## Polar metabolites detected in shoots of Lotus burttii grown without added salt

Lotus burttii is a wild relative of the model legume Lotus japonicus. Whole shoots (leaves, petioles and stems) were harvested from young, non-nodulated plants grown for 32 days, first on agar and then in soil, without added NaCl. The shoots were extracted with methanol and chloroform, and the polar fraction was derivatized and profiled by gas chromatography–mass spectrometry.

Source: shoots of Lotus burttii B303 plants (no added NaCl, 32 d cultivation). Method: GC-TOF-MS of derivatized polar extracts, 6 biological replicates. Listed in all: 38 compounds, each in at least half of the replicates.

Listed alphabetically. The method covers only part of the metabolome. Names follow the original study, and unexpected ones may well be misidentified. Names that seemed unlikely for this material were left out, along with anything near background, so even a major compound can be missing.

metabolite,seen_in
2-Isopropylmalic acid,6/6
3-Cyanoalanine,5/6
4-Hydroxybenzoic acid,6/6
4-Hydroxybutyric acid,3/6
4-Hydroxycinnamic acid,6/6
4-O-Methyl-myo-inositol,6/6
Alanine,6/6
Ascorbic acid,4/6
Azelaic acid,3/6
beta-Alanine,6/6
Citramalic acid,6/6
Dehydroascorbic acid,6/6
Erythritol,6/6
Ferulic acid,4/6
Fructose,6/6
Fumaric acid,6/6
Galactinol,6/6
Galactonic acid,6/6
Glucaric acid,6/6
Gluconolactone,6/6
Glucose,6/6
Glutamic acid,6/6
Glyceric acid,6/6
Glycerophosphoglycerol,6/6
Glycine,5/6
Gulonic acid,6/6
Malonic acid,6/6
Methyl glucoside,5/6
myo-Inositol,6/6
Orotic acid,6/6
Phosphate,6/6
Pinitol,6/6
Proline,4/6
Serine,6/6
Succinic acid,6/6
Sucrose,6/6
Threonine,6/6
Trehalose,6/6

The list covers central metabolism: sugars (glucose, fructose, sucrose, trehalose), amino acids, and organic acids such as succinic and fumaric acid. It also includes the methylated inositols pinitol and 4-O-methyl-myo-inositol, cyclitols that legumes commonly make, together with galactinol. Both ascorbic and dehydroascorbic acid were detected.